**6''-O-Acetyldaidzin**

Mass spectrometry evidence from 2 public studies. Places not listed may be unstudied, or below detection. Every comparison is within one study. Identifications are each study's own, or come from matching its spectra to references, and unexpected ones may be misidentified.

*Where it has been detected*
* seed (Glycine max) [1 study]
* stem (Glycine max) [1 study]
* intestinal contents (Siniperca chuatsi) [1 study]